## Cer 39:1

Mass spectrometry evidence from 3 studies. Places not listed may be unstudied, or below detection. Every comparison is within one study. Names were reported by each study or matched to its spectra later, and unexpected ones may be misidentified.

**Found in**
breast cancer cell lines (Homo sapiens)  1 study
blood plasma (Homo sapiens)  1 study
blood serum (Homo sapiens)  1 study